Title: Hydroxyphenylacetic acid

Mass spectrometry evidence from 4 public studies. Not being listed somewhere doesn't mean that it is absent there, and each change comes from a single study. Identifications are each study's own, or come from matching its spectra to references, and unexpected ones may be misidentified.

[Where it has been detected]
- urine (Homo sapiens) | 1 study
- ascending aorta (Homo sapiens) | 1 study
- liver (Mus musculus) | 1 study
- blood serum (Sus scrofa) | 1 study